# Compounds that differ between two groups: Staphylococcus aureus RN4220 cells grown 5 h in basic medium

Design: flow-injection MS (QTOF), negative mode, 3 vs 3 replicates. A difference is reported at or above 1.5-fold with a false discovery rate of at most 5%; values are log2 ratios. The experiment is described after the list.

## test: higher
Citric acid	+1.3
Glycerophosphoglycerol	+1.2
2-Oxoglutaric acid	+1.2
Glutamic acid	+1.0
Malic acid	+0.9
Glycerol 3-phosphate	+0.8
Ketoleucine	+0.6
2-Oxobutanoic acid	+0.6
Cytidine	+0.6

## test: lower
Aspartic acid	-2.2
Asparagine	-1.5
AMP	-1.1
Citrulline	-0.9
Alanine	-0.9
Uracil	-0.7
Fumaric acid	-0.6

The comparison: adapted citZ mutant vs initial transformant, both carrying pD4-19. Staphylococcus aureus RN4220 carrying plasmid pD4-19, which encodes the bacteriocin micrococcin P1, first grew poorly. After prolonged passage it gained a mutation that turns an ATA codon into an ATG start codon in citZ, producing more full-length citrate synthase, the enzyme that condenses acetyl-CoA with oxaloacetate to form citrate. The adapted strain is compared here with the initial transformant, both grown five hours in rich medium, matched by optical density and analysed by flow-injection mass spectrometry.

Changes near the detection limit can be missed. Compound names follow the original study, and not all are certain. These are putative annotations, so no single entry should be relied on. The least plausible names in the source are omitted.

Citrate, 2-oxoglutarate, malate and glutamate are all higher in the adapted strain, a rise in several TCA-cycle intermediates and their products, though fumarate falls. Aspartate and asparagine drop most sharply, as do AMP and citrulline. Citrate here cannot be separated from isocitrate, and a passaged strain could carry changes beyond citZ.